## Metabolites in Geranium pratense fine roots from a grassland biodiversity experiment

Fine roots under 2 mm thick were taken from meadow crane's-bill (Geranium pratense) plants in a long-running grassland biodiversity experiment, washed free of soil and extracted with aqueous methanol. Extracts were analysed by reversed-phase liquid chromatography–mass spectrometry in positive mode, and compounds were annotated by software from fragmentation spectra, so names are putative.

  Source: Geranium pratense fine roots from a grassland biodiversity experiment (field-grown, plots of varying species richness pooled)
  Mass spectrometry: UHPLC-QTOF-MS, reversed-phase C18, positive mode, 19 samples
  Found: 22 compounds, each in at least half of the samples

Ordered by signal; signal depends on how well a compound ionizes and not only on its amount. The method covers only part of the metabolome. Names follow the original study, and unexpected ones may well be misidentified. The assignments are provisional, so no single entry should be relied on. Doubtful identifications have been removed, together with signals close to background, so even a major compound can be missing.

1. Oleanolic acid
2. Catechin
3. Gallic acid
4. Quinic acid
5. Glutamic acid
6. Glutamine
7. Arginine
8. LPE 18:2
9. 13-HOTrE
10. Aspartic acid
11. LPE 16:0
12. Tyrosine
13. 13-Oxo-9,11,15-octadecatrienoic acid
14. Prodelphinidin
15. Adenine
16. Pyridoxine
17. LPE 18:3
18. Pantothenic acid
19. MGMG 18:2
20. Procyanidin C1
21. Ile-Pro
22. Ser-Ile

Oleanolic acid, a triterpene, heads the list, followed by catechin and gallic acid. Prodelphinidin and procyanidin C1 point to condensed tannins built from flavan-3-ol units like catechin.